# Small molecules in Bacillus subtilis culture supernatants in nutrient broth, negative-ion LC-MS

Ten Bacillus subtilis strains were grown for 24 hours in nutrient broth, and the cell-free supernatants were freeze-dried and profiled by untargeted liquid chromatography–mass spectrometry. Four of the strains inhibit African swine fever virus replication in cultured pig macrophages and six do not; the names listed here cover all strains together. The dried supernatants were redissolved in RPMI 1640 cell culture medium before methanol extraction.

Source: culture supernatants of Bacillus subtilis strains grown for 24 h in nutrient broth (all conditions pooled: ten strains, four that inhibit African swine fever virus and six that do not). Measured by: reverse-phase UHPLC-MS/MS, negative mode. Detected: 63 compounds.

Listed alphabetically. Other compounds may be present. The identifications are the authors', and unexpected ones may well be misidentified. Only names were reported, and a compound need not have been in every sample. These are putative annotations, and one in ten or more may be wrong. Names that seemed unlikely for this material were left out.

- 2-Aminoadipic acid
- 2-Hydroxycaproic acid
- 2-Isopropylmalic acid
- 2-Oxoglutaric acid
- 3-Dehydroquinic acid
- 3-Methyl-2-oxobutanoic acid
- 4-Hydroxyphenyllactic acid
- ADP-ribose
- Ala-Ala
- Ala-Pro
- Allantoin
- Anthranilic acid
- Arginine
- Asp-Phe
- cis-Aconitic acid
- Citrulline
- CMP
- Cys-Gly
- Cytidine
- Dethiobiotin
- Fructose 6-phosphate
- Fumaric acid
- Gluconic acid
- Glutaric acid
- Gly-Leu
- Gly-Pro
- Gly-Tyr
- Gly-Val
- GMP
- Guanine
- Guanosine
- Histidine
- Indole-3-acetic acid
- Indolelactic acid
- Inosine
- Leu-Ala
- LPE 16:0
- Lysine
- Malic acid
- Methionine
- N-Acetylglutamic acid
- NAD+
- Ornithine
- Palmitic acid
- Pantothenic acid
- Phe-Pro
- Phenylalanine
- Phenyllactic acid
- Phenylpyruvic acid
- Pro-Leu
- Pseudouridine
- Serine
- Stearic acid
- Thymidine
- Thymine
- Trehalose
- Tryptophan
- Tyrosine
- UDP-N-acetylglucosamine
- UMP
- Uridine
- Xanthine
- Xanthosine

Many entries are amino acids, short dipeptides, nucleosides and nucleotides, which fits a peptone- and meat-extract-based broth partly consumed by the bacteria. Because samples were redissolved in RPMI 1640, some amino acids and vitamins such as pantothenic acid may come from that medium and not from the bacteria. Bacterial products such as dethiobiotin, 2-isopropylmalic acid (a leucine-pathway intermediate) and indole compounds from tryptophan catabolism also appear.